## TG 14:0_16:0_22:6

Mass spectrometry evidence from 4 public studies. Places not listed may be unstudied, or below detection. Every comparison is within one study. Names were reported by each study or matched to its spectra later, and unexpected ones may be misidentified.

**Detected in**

- kidney marrow (Danio rerio)  1 study
- cultured cells (Emiliania huxleyi)  1 study
- cultured cells (Emiliania huxleyi with Emiliania huxleyi virus)  1 study
- liver (Mus musculus)  1 study

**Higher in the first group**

- transient MCAO (5 days, control liposomes) vs sham — brain hemisphere of adult male mice — 1.9× (n=5)